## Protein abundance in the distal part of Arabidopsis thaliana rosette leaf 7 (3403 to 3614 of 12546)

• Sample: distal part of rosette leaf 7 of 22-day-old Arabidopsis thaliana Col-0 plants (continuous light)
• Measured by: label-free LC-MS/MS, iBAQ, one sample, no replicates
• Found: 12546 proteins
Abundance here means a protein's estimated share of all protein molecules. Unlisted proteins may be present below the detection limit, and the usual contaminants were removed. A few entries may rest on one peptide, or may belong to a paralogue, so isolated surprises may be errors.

| Rank | Gene name | Description | Amount (ppm) |
| --- | --- | --- | --- |
| 3403 | SDC | Serine decarboxylase | 22 |
| 3404 | FATA2 | Oleoyl-acyl carrier protein thioesterase 2, chloroplastic | 22 |
| 3405 | At3g45050 | At3g45050 | 22 |
| 3406 | SEC24C | Protein transport protein SEC24 C | 22 |
| 3407 | KEA2 | K(+) efflux antiporter 2, chloroplastic | 22 |
| 3408 | HMGS | Hydroxymethylglutaryl-CoA synthase | 22 |
| 3409 | At3g63260 | non-specific serine/threonine protein kinase | 22 |
| 3410 | BCE2 | Lipoamide acyltransferase component of branched-chain alpha-keto acid dehydrogenase complex, mitochondrial | 22 |
| 3411 | GDPD5 | Glycerophosphodiester phosphodiesterase GDPD5 | 22 |
| 3412 | HISN7 | Bifunctional phosphatase IMPL2, chloroplastic | 22 |
| 3413 | TIM17-2 | Mitochondrial import inner membrane translocase subunit TIM17-2 | 22 |
| 3414 | At5g16870 | peptidyl-tRNA hydrolase | 22 |
| 3415 | At2g41950 | At2g41950/T6D20.26 | 22 |
| 3416 | ERD6 | Sugar transporter ERD6 | 22 |
| 3417 | At3g04780 | PITH domain-containing protein At3g04780 | 22 |
| 3418 | At5g23250 | Succinate--CoA ligase [ADP-forming] subunit alpha-2, mitochondrial | 22 |
| 3419 | At5g12940 | Leucine-rich repeat-containing N-terminal plant-type domain-containing protein | 22 |
| 3420 | At4g36180 | Probable LRR receptor-like serine/threonine-protein kinase At4g36180 | 22 |
| 3421 | AT4G21445 |  | 22 |
| 3422 | SEC10a | Exocyst complex component SEC10a | 22 |
| 3423 | RH53 | DEAD-box ATP-dependent RNA helicase 53, mitochondrial | 22 |
| 3424 | At2g28430 | At2g28430/T1B3.5 | 22 |
| 3425 | SNF4 | Sucrose nonfermenting 4-like protein | 22 |
| 3426 | At1g79990 | Coatomer subunit beta'-1 | 22 |
| 3427 | GATC | Glutamyl-tRNA(Gln) amidotransferase subunit C, chloroplastic/mitochondrial | 22 |
| 3428 | NADP-ME4 | NADP-dependent malic enzyme 4, chloroplastic | 22 |
| 3429 | D2HGDH | D-2-hydroxyglutarate dehydrogenase, mitochondrial | 22 |
| 3430 | RABA4B | Ras-related protein RABA4b | 22 |
| 3431 | AT5G17070 |  | 22 |
| 3432 | ABCC1 | ABC transporter C family member 1 | 22 |
| 3433 | PUMP5 | Mitochondrial uncoupling protein 5 | 22 |
| 3434 | PAS2 | Very-long-chain (3R)-3-hydroxyacyl-CoA dehydratase PASTICCINO 2 | 22 |
| 3435 | ATEXO70D2 |  | 22 |
| 3436 | DGK3 | Diacylglycerol kinase 3 | 22 |
| 3437 | At5g47540 | Putative MO25-like protein At5g47540 | 22 |
| 3438 | At1g27290 | AT1G27290 protein | 22 |
| 3439 | At3g59500 | Integral membrane HRF1 family protein | 22 |
| 3440 | At5g02740 | Uncharacterized protein At5g02740 | 22 |
| 3441 | VHA-a2 | V-type proton ATPase subunit a2 | 22 |
| 3442 | At5g57120 | Srp40 C-terminal domain-containing protein | 22 |
| 3443 | WLIM2B | LIM domain-containing protein WLIM2b | 22 |
| 3444 | LARP6B | La-related protein 6B | 22 |
| 3445 | At2g29290 | Tropinone reductase homolog At2g29290 | 22 |
| 3446 | ROPGAP7 | Rho GTPase-activating protein 7 | 22 |
| 3447 | SAT5 | Serine acetyltransferase 5 | 22 |
| 3448 | At5g18970 | (thale cress) hypothetical protein | 22 |
| 3449 | At5g11580 | Regulator of chromosome condensation (RCC1) family protein | 22 |
| 3450 | At4g02860 | Uncharacterized protein At4g02860 | 22 |
| 3451 | FMOGS-OX5 | Flavin-containing monooxygenase FMO GS-OX5 | 22 |
| 3452 | At5g10780 | ER membrane protein complex subunit 4 | 22 |
| 3453 | MAM3 | Methylthioalkylmalate synthase 3, chloroplastic | 22 |
| 3454 | At4g36945 | PI-PLC X domain-containing protein At5g67130 | 22 |
| 3455 | At1g02335 | Germin-like protein subfamily 2 member 2 | 22 |
| 3456 | SCPL51 | Serine carboxypeptidase-like 51 | 22 |
| 3457 | At1g06900 | Nardilysin-like | 22 |
| 3458 | PYRD | Dihydroorotate dehydrogenase (quinone), mitochondrial | 22 |
| 3459 | ACT11 | Actin-11 | 22 |
| 3460 | At5g58800 | Probable NAD(P)H dehydrogenase (quinone) FQR1-like 3 | 22 |
| 3461 | At5g10050 | 3-oxoacyl-[acyl-carrier-protein] reductase | 22 |
| 3462 | MCCA | Methylcrotonoyl-CoA carboxylase subunit alpha, mitochondrial | 22 |
| 3463 | CHMP1B | ESCRT-related protein CHMP1B | 22 |
| 3464 | DRP3A | Dynamin-related protein 3A | 22 |
| 3465 | EXO84B | Exocyst complex component EXO84B | 22 |
| 3466 | AT1G36390 |  | 22 |
| 3467 | MBF1B | Multiprotein-bridging factor 1b | 22 |
| 3468 | GGP3 | Gamma-glutamyl peptidase 3 | 22 |
| 3469 | RBP47B' | Polyadenylate-binding protein RBP47B' | 22 |
| 3470 | At4g33480 | At4g33480 | 22 |
| 3471 | UGT71C5 | UDP-glycosyltransferase 71C5 | 22 |
| 3472 | CuAOzeta | Amine oxidase [copper-containing] zeta, peroxisomal | 22 |
| 3473 | At5g42220 | AT5g42220/K5J14_2 | 21 |
| 3474 | At2g23390 | Uncharacterized protein | 21 |
| 3475 | At4g04200 | Signal peptidase complex subunit 2 | 21 |
| 3476 | At4g35850 | Pentatricopeptide repeat-containing protein At4g35850, mitochondrial | 21 |
| 3477 | TRM9 | tRNA (carboxymethyluridine(34)-5-O)-methyltransferase | 21 |
| 3478 | At5g50100 | Uncharacterized protein At5g50100, chloroplastic | 21 |
| 3479 | At4g27640 | AT4G27640 protein | 21 |
| 3480 | HIPP39 | Heavy metal-associated isoprenylated plant protein 39 | 21 |
| 3481 | ERDJ2B | DnaJ protein ERDJ2B | 21 |
| 3482 | IBR3 | Probable acyl-CoA dehydrogenase IBR3 | 21 |
| 3483 | At1g04290 | (thale cress) hypothetical protein | 21 |
| 3484 | At5g48440 | FAD-dependent oxidoreductase domain-containing protein 1 | 21 |
| 3485 | GEBPL | GLABROUS1 enhancer-binding protein-like | 21 |
| 3486 | RHM3 | Trifunctional UDP-glucose 4,6-dehydratase/UDP-4-keto-6-deoxy-D-glucose 3,5-epimerase/UDP-4-keto-L-rhamnose-reductase RHM3 | 21 |
| 3487 | At4g24330 | At4g24330 | 21 |
| 3488 | At1g24610 | (thale cress) hypothetical protein | 21 |
| 3489 | TIR | Toll/interleukin-1 receptor-like protein | 21 |
| 3490 | CYS3 | Cysteine proteinase inhibitor 3 | 21 |
| 3491 | CPN60B3 | Chaperonin 60 subunit beta 3, chloroplastic | 21 |
| 3492 | SOT12 | Cytosolic sulfotransferase 12 | 21 |
| 3493 | At1g29840 | Alpha/beta-Hydrolases superfamily protein | 21 |
| 3494 | COAD | Phosphopantetheine adenylyltransferase | 21 |
| 3495 | SBT1.2 | Subtilisin-like protease SBT1.2 | 21 |
| 3496 | CYP18-1 | Peptidyl-prolyl cis-trans isomerase CYP18-1 | 21 |
| 3497 | ISA1 | Isoamylase 1, chloroplastic | 21 |
| 3498 | At2g26730 | Probable inactive receptor kinase At2g26730 | 21 |
| 3499 | ECHIA | Probable enoyl-CoA hydratase 1, peroxisomal | 21 |
| 3500 | PRP31 | U4/U6 small nuclear ribonucleoprotein Prp31 homolog | 21 |
| 3501 | CYCLASE2 | Cyclase-like protein 2 | 21 |
| 3502 | MIK2 | MDIS1-interacting receptor like kinase 2 | 21 |
| 3503 | PVA13 | Vesicle-associated protein 1-3 | 21 |
| 3504 | PRL1 | Protein pleiotropic regulatory locus 1 | 21 |
| 3505 | ASB1 | Anthranilate synthase beta subunit 1, chloroplastic | 21 |
| 3506 | OHP1 | Light-harvesting complex-like protein OHP1, chloroplastic | 21 |
| 3507 | At3g11560 | Uncharacterized protein At3g11560 | 21 |
| 3508 | TIM9 | Mitochondrial import inner membrane translocase subunit TIM9 | 21 |
| 3509 | BGAL9 | Beta-galactosidase 9 | 21 |
| 3510 | PATL6 | Patellin-6 | 21 |
| 3511 | RAD23A | Probable ubiquitin receptor RAD23a | 21 |
| 3512 | PUMPKIN | Uridylate kinase PUMPKIN, chloroplastic | 21 |
| 3513 | CSN6A | COP9 signalosome complex subunit 6a | 21 |
| 3514 | CML42 | Calcium-binding protein CML42 | 21 |
| 3515 | WRKY75 | Probable WRKY transcription factor 75 | 21 |
| 3516 | At4g27740 | Protein yippee-like At4g27740 | 21 |
| 3517 | At1g77540 | Acetyltransferase At1g77540 | 21 |
| 3518 | CXE13 | Probable carboxylesterase 13 | 21 |
| 3519 | D14 | Strigolactone esterase D14 | 21 |
| 3520 | BOLA2 | Protein BOLA2 | 21 |
| 3521 | PDS5A | Sister chromatid cohesion protein PDS5 homolog A | 21 |
| 3522 | TATC | Sec-independent protein translocase protein TATC, chloroplastic | 21 |
| 3523 | At3g19340 | Aminopeptidase (DUF3754) | 21 |
| 3524 | AGD7 | ADP-ribosylation factor GTPase-activating protein AGD7 | 21 |
| 3525 | At1g69250 | Uncharacterized protein | 21 |
| 3526 | TTG1 | Protein TRANSPARENT TESTA GLABRA 1 | 21 |
| 3527 | PRMT14 | Probable histone-arginine methyltransferase 1.4 | 21 |
| 3528 | At1g28670 | GDSL esterase/lipase At1g28670 | 21 |
| 3529 | RH22 | DEAD-box ATP-dependent RNA helicase 22 | 21 |
| 3530 | QQT2 | GPN-loop GTPase QQT2 | 21 |
| 3531 | At1g73090 | Uncharacterized protein At1g73090 | 21 |
| 3532 | ABC1K3 | Protein ACTIVITY OF BC1 COMPLEX KINASE 3, chloroplastic | 21 |
| 3533 | At2g34970 | Translation initiation factor eIF2B subunit epsilon | 21 |
| 3534 | CKS2 | Cyclin-dependent kinases regulatory subunit 2 | 21 |
| 3535 | At4g12340 | AT4g12340/T4C9_180 | 21 |
| 3536 | UBP1B | Oligouridylate-binding protein 1B | 21 |
| 3537 | AT5G46950 |  | 21 |
| 3538 | AGM1 | Arabinogalactan O-methyltransferase 1 | 21 |
| 3539 | IDH2 | Isocitrate dehydrogenase [NAD] regulatory subunit 2, mitochondrial | 21 |
| 3540 | PTI11 | PTI1-like tyrosine-protein kinase 1 | 21 |
| 3541 | RABA1F | Ras-related protein RABA1f | 21 |
| 3542 | AT2G18740 |  | 21 |
| 3543 | ACP1 | Acyl carrier protein 1, chloroplastic | 21 |
| 3544 | RAF24 | RAF-like serine/threonine-protein kinase 24 | 21 |
| 3545 | FACE1 | CAAX prenyl protease 1 homolog | 21 |
| 3546 | At3g62370 | AT3G62370 protein | 21 |
| 3547 | TUBG1 | Tubulin gamma-1 chain | 21 |
| 3548 | KNAT4 | Homeobox protein knotted-1-like 4 | 21 |
| 3549 | At4g15630 | CASP-like protein 1E1 | 21 |
| 3550 | BHP | Serine/threonine-protein kinase 12 | 21 |
| 3551 | At4g00090 | AT4g00090/F6N15_8 | 21 |
| 3552 | SNAP33 | SNAP25 homologous protein SNAP33 | 21 |
| 3553 | MRF1 | MA3 DOMAIN-CONTAINING TRANSLATION REGULATORY FACTOR 1 | 21 |
| 3554 | GSTU16 | Glutathione S-transferase U16 | 21 |
| 3555 | SRF6 | Protein STRUBBELIG-RECEPTOR FAMILY 6 | 21 |
| 3556 | At5g04440 | (thale cress) hypothetical protein | 21 |
| 3557 | At5g57700 | Sialidase domain-containing protein | 21 |
| 3558 | PME51 | Probable pectinesterase/pectinesterase inhibitor 51 | 21 |
| 3559 | ATE1 |  | 21 |
| 3560 | At2g26340 | Expressed protein | 21 |
| 3561 | At2g34200 | Uncharacterized protein At2g34200 | 21 |
| 3562 | At1g29530 | At1g29530 | 20 |
| 3563 | UGT75D1 | UDP-glycosyltransferase 75D1 | 20 |
| 3564 | HRD3A | ERAD-associated E3 ubiquitin-protein ligase component HRD3A | 20 |
| 3565 | At3g51890 | Clathrin light chain 3 | 20 |
| 3566 | ALY4 | THO complex subunit 4D | 20 |
| 3567 | HAG2 | Histone acetyltransferase type B catalytic subunit | 20 |
| 3568 | UBC30 | Ubiquitin-conjugating enzyme E2 30 | 20 |
| 3569 | PTAC3 |  | 20 |
| 3570 | At1g29850 | Uncharacterized protein | 20 |
| 3571 | At3g07320 | glucan endo-1,3-beta-D-glucosidase | 20 |
| 3572 | NDB1 | External alternative NAD(P)H-ubiquinone oxidoreductase B1, mitochondrial | 20 |
| 3573 | RABD2A | Ras-related protein RABD2a | 20 |
| 3574 | sks17 |  | 20 |
| 3575 | At3g15980 | Coatomer subunit beta'-3 | 20 |
| 3576 | KIN10 | SNF1-related protein kinase catalytic subunit alpha KIN10 | 20 |
| 3577 | ND1 | NADH-ubiquinone oxidoreductase chain 1 | 20 |
| 3578 | At1g72960 | Protein ROOT HAIR DEFECTIVE 3 homolog 1 | 20 |
| 3579 | At5g38060 | Carboxypeptidase | 20 |
| 3580 | At4g12790 | GPN-loop GTPase 3 | 20 |
| 3581 | At5g48380 | Probably inactive leucine-rich repeat receptor-like protein kinase At5g48380 | 20 |
| 3582 | TFCB | Tubulin-folding cofactor B | 20 |
| 3583 | At2g20930 | AT2G20930 protein | 20 |
| 3584 | At2g38770 | Uncharacterized protein At2g38770 | 20 |
| 3585 | At3g15810 | Protein LURP-one-related 12 | 20 |
| 3586 | AT1G65190 |  | 20 |
| 3587 | UPL2 | E3 ubiquitin-protein ligase UPL2 | 20 |
| 3588 | At2g03820 | 60S ribosomal export protein NMD3 | 20 |
| 3589 | PEX11C | Peroxisomal membrane protein 11C | 20 |
| 3590 | RPL36AA | Large ribosomal subunit protein eL42z/eL42y | 20 |
| 3591 | TPK1 | Thiamine pyrophosphokinase 1 | 20 |
| 3592 | At2g15320 | Leucine-rich repeat (LRR) family protein | 20 |
| 3593 | At1g03350 | BSD domain-containing protein | 20 |
| 3594 | SMG7 | Nonsense-mediated mRNA decay factor SMG7 | 20 |
| 3595 | AIG2C | Protein AIG2 C | 20 |
| 3596 | KING1 | SNF1-related protein kinase regulatory subunit gamma-1 | 20 |
| 3597 | CCS1 | Cytochrome c biogenesis protein CCS1, chloroplastic | 20 |
| 3598 | At3g62010 | Metal ion-binding protein | 20 |
| 3599 | ATG3 | Autophagy-related protein 3 | 20 |
| 3600 | AT4G22720 |  | 20 |
| 3601 | LACS3 | Long chain acyl-CoA synthetase 3 | 20 |
| 3602 | CSN7 | COP9 signalosome complex subunit 7 | 20 |
| 3603 | At1g09150 | (thale cress) hypothetical protein | 20 |
| 3604 | CSP4 | Cold shock domain-containing protein 4 | 20 |
| 3605 | CYP86A2 | Cytochrome P450 86A2 | 20 |
| 3606 | At1g26460 | Pentatricopeptide repeat-containing protein At1g26460, mitochondrial | 20 |
| 3607 | AIG2LD | AIG2-like protein D | 20 |
| 3608 | ABCB29 | ABC transporter B family member 29, chloroplastic | 20 |
| 3609 | At5g47570 | NADH dehydrogenase [ubiquinone] 1 beta subcomplex subunit 8, mitochondrial | 20 |
| 3610 | GBF1 | G-box-binding factor 1 | 20 |
| 3611 | BIO2 | Biotin synthase, mitochondrial | 20 |
| 3612 | LCB1 | Long chain base biosynthesis protein 1 | 20 |
| 3613 | At5g41050 | (thale cress) hypothetical protein | 20 |
| 3614 | OR | Protein ORANGE, chloroplastic | 20 |